## Cyclo(His-Pro)

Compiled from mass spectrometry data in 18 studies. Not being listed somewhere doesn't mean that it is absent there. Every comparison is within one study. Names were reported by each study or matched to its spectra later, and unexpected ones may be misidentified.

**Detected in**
- feces (Mus musculus) [2 studies]
- mycelium (Diaporthe nobilis with Bacillus velezensis) [1 study]
- blood serum (Homo sapiens) [1 study]
- urine (Homo sapiens) [1 study]
- feces (Homo sapiens) [1 study]
- breast milk (Homo sapiens) [1 study]
- saliva (Homo sapiens) [1 study]
- cecal content (Mus musculus) [1 study]
- cecal contents (Rattus norvegicus) [1 study]

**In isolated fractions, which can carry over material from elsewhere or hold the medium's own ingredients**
- cultured cells, extracellular vesicles (Bacillus subtilis) [1 study]
- flower, culture medium (Dendrobium officinale) [1 study]
- cultured cells, culture medium (Enterococcus faecalis) [1 study]
- cultured cells, culture medium (Enterococcus faecium) [1 study]
- Ect1/E6E7 cells, culture medium (Homo sapiens) [1 study]
- Ect1/E6E7 cells, culture medium (Homo sapiens with Gardnerella vaginalis) [1 study]
- Ect1/E6E7 cells, culture medium (Homo sapiens with Lactobacillus crispatus) [1 study]
- VK2/E6E7 cells, culture medium (Homo sapiens) [1 study]
- hepatocytes, culture medium (Homo sapiens) [1 study]
- cultured cells, culture medium (Klebsiella aerogenes) [1 study]
- cultured cells, culture medium (Lacticaseibacillus rhamnosus) [1 study]
- cultured cells, culture medium (Morganella morganii) [1 study]
- cultured cells, culture medium (Myxococcus xanthus) [1 study]
- cultured cells, culture medium (Proteus mirabilis) [1 study]
- cultured cells, culture medium (Providencia stuartii) [1 study]

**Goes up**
- live G. vaginalis (24 h) vs untreated [culture supernatant of human Ect1/E6E7 ectocervical epithelial cells]: 1.6-fold (n=3)